Title: Metabolites detected in intestinal contents of SAMP8 mice (negative ion mode)

SAMP8 mice are a senescence-accelerated strain that develops age-related learning and memory deficits, and they serve as a model of Alzheimer's disease. Intestinal contents were profiled by untargeted reversed-phase LC-MS/MS in negative ion mode, with samples pooled across all experimental groups, including SAMP8 mice with and without acupuncture. The study asks whether acupuncture acts on the brain partly through the gut microbiota.

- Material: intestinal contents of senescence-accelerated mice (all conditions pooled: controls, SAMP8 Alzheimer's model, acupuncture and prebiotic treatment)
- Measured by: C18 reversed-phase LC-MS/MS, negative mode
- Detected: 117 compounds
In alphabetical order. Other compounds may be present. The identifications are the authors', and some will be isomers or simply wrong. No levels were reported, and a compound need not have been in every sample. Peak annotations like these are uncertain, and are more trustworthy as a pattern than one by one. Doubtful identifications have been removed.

- 10-Hydroxystearic acid
- 12,13-DiHOME
- 2-Hydroxyglutaric acid
- 2-Isopropylmalic acid
- 2-Oxoadipic acid
- 3-Hydroxy-3-methylglutaric acid
- 3-Hydroxymyristic acid
- 3-Methyl-2-oxovaleric acid
- 4-Hydroxyphenyllactic acid
- 5-Aminopentanoic acid
- 5-Methylthioribose
- 9,10,13-Trihydroxystearic acid
- 9,10-DiHOME
- Acetylglycine
- Adrenic acid
- Ala-Trp
- Alanine
- alpha-Muricholic acid
- Arabitol
- Arachidic acid
- Arachidonic acid
- Arginine
- beta-Muricholic acid
- Bilirubin
- Caffeic acid
- Carnosine
- Chenodeoxycholic acid
- Cholesterol sulfate
- Citric acid
- Daidzein 7-O-glucuronide
- dCMP
- Deoxycholic acid
- Deoxyinosine
- Deoxyuridine
- Dihomo-gamma-linolenic acid
- Dimethylglycine
- Docosahexaenoic acid
- Docosapentaenoic acid
- Ethylmalonic acid
- FA 20:1
- FA 20:2
- Fructoselysine
- Galacturonic acid
- gamma-Glu-Ile
- Genistein
- Gluconic acid
- Glucose
- Glyceric acid
- Glycerophosphoethanolamine
- Glycerophosphoglycerol
- Guanine
- Guanosine
- Heptadecanoic acid
- Hexadecanedioic acid
- Hexanoylglycine
- Hexose 6-phosphate
- His-Leu
- Histamine
- Homovanillic acid
- Hypoxanthine
- Indole-3-carboxaldehyde
- Lactic acid
- Leu-Gln
- Leu-Leu
- Leu-Phe
- Leu-Pro
- Linoleic acid
- Lithocholic acid
- LPA 18:0
- LPE 16:1
- LPE 18:0
- LPE 18:2
- LPE 20:4
- LPE P-16:0
- LPG 16:0
- LPG 16:1
- LPG 18:0
- LPG 18:1
- LPI 16:0
- LPI 18:1
- LPI 18:2
- Malic acid
- Malonic acid
- Maltotetraose
- Methylsuccinic acid
- Muramic acid
- N-Acetylasparagine
- N-Acetylhistidine
- N-Acetylleucine
- N-Acetylornithine
- N-Acetylphenylalanine
- N-Acetyltryptophan
- Orotic acid
- p-Cresol glucuronide
- Palmitic acid
- Pentadecanoic acid
- Phe-Ala
- Phenol
- Phenylacetylglutamine
- Phenyllactic acid
- Phenylpyruvic acid
- Quinic acid
- Serine
- Stearic acid
- Succinic acid
- Sulfate
- Tauro-beta-muricholic acid
- Taurochenodeoxycholic acid
- Tauroursodeoxycholic acid
- Thr-Leu
- Thymidine
- Tryptophan
- Tyr-Gly
- Tyrosine
- UMP
- Uridine
- Val-Gln

Much of this list reflects microbial and dietary activity in the gut. It includes rodent-type muricholic acids alongside secondary bile acids such as deoxycholic and lithocholic acid, the bacterial cell-wall sugar muramic acid, and soy isoflavone products such as genistein and daidzein 7-O-glucuronide. Many short dipeptides also appear, as expected from protein digestion.